## Hippocampal metabolites of rats treated with Buyang Huanwu decoction after middle cerebral artery occlusion, negative-ion LC-MS

Male Sprague-Dawley rats underwent middle cerebral artery occlusion, a filament-induced model of ischemic stroke. They then received either Buyang Huanwu decoction at 5 g/kg per day or no treatment. The decoction is a traditional Chinese herbal formula dominated by Astragalus root, with smaller amounts of Angelica, peony, earthworm, Ligusticum, safflower and peach kernel, and is used clinically for cerebral ischemia. Hippocampi were collected seven days after surgery and profiled by untargeted reverse-phase LC-MS in negative ion mode.

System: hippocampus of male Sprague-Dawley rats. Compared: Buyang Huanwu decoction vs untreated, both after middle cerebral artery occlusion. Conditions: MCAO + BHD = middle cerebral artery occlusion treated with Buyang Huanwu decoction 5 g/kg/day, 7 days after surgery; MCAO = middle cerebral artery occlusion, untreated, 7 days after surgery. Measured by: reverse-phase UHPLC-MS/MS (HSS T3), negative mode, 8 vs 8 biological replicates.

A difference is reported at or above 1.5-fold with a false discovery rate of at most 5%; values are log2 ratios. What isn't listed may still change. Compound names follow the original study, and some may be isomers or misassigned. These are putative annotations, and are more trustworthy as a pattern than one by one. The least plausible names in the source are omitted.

Of 17 compounds compared, 1 was higher and none lower in “MCAO + BHD” than in “MCAO”.

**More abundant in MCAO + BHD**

| compound | log2 ratio | replicates agreeing |
| --- | --- | --- |
| Prostaglandin F2alpha | +0.7 | 8/8 |

Prostaglandin F2alpha, a cyclooxygenase product of arachidonic acid, is modestly higher in treated rats. Prostaglandins can form quickly in brain tissue during dissection and handling, so small differences in this class should be read cautiously.